Polyphenols identified in an ethanol–water extract of dried pomegranate (Punica granatum) peel

Dried pomegranate peels left over from juice production were extracted with 70% ethanol, and the extract was concentrated, neutralised and freeze-dried. The powder was redissolved and profiled by reverse-phase liquid chromatography with high-resolution mass spectrometry in negative ion mode. Pomegranate peel is known for its hydrolysable tannins, and this extract was tested in vitro for its ability to block binding of the SARS-CoV-2 spike protein to its human receptor, ACE2.

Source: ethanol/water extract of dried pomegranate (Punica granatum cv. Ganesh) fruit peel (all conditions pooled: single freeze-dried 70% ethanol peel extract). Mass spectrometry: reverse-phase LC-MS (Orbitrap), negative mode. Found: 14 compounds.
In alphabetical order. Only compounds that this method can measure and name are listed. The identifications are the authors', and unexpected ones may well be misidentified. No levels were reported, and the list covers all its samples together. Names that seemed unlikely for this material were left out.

Casuarinin
Ellagic acid
Ellagic acid deoxyhexoside
Ellagic acid dihexoside
Ellagic acid hexoside
Ellagic acid pentoside
Gallic acid
Galloyl-HHDP-hexoside
Granatin B
Lagerstannin B
Pedunculagin I
Pedunculagin II
Punicalagin
Punicalin

Every compound is a hydrolysable tannin or one of its building blocks. These include the large ellagitannins punicalagin, punicalin, granatin B, casuarinin, lagerstannin B and the pedunculagins, several sugar conjugates of ellagic acid, and free ellagic and gallic acids. Ellagic acid forms when the hexahydroxydiphenoyl (HHDP) units of ellagitannins are released and cyclise, so the free acid and its glycosides are structurally related to the larger tannins in the list.